== Phospholipids identified in Drosophila melanogaster flight-muscle mitochondria ==

Mitochondria were isolated from the flight muscle of adult fruit flies five days after eclosion, and their lipids were extracted and identified by liquid chromatography–mass spectrometry in negative ion mode. The flies included muscle-driver controls, flies with muscle-specific RNAi knockdown of PREL, and knockdown flies carrying rescue constructs. PREL is an outer mitochondrial membrane protein that imports phosphatidylserine (PS) into mitochondria, where it is decarboxylated to phosphatidylethanolamine (PE). This page lists the lipid species identified across all genotypes together, without amounts.

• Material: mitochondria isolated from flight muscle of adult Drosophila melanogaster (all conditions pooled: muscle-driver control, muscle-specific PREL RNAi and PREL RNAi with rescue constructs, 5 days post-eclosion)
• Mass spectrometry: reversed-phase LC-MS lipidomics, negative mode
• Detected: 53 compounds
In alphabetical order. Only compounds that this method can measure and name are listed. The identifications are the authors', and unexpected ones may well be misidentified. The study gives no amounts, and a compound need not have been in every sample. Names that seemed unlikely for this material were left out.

• CL 16:1_16:1_16:1_16:1
• CL 16:1_16:1_16:1_18:2
• CL 16:1_16:1_18:1_18:1
• CL 16:1_16:1_18:2_18:2
• CL 16:1_18:2_18:2_18:2
• CL 18:1_18:2_18:2_18:2
• CL 18:2_18:2_18:2_18:2
• LPC 16:0
• LPC 16:1
• LPC 18:1
• LPC 18:2
• LPE 14:0
• LPE 16:0
• LPE 16:1
• LPE 18:1
• LPE 18:2
• PC 14:0_16:1
• PC 16:0_16:1
• PC 16:0_18:1
• PC 16:0_18:2
• PC 16:1_16:1
• PC 16:1_18:2
• PC 18:0_18:2
• PC 18:1_18:2
• PC 18:2_18:2
• PE 14:0_16:0
• PE 14:0_16:1
• PE 16:0_16:1
• PE 16:0_18:1
• PE 16:0_18:2
• PE 16:1_16:1
• PE 18:0_18:1
• PE 18:1_18:1
• PE 18:1_18:2
• PG 16:0_16:1
• PG 16:0_18:1
• PG 16:0_18:2
• PG 16:1_16:1
• PG 16:1_18:2
• PG 18:1_18:1
• PG 18:1_18:2
• PG 18:2_18:2
• PI 16:0_18:2
• PI 16:1_16:1
• PI 16:1_18:2
• PI 18:1_18:2
• PI 32:1
• PI 34:1
• PS 16:0_18:1
• PS 16:1_18:1
• PS 18:1_18:1
• PS 18:1_18:2
• PS 18:2_18:2

Cardiolipins, the signature lipid of the inner mitochondrial membrane, appear with four acyl chains drawn from 16:1, 18:1 and 18:2. Across all classes the listed acyl chains are 14 to 18 carbons with at most two double bonds, which matches the limited polyunsaturated fatty acid content typical of insects. PS, the substrate of mitochondrial PE synthesis, is represented by several species alongside PE, PC, PG, PI and lyso forms of PC and PE.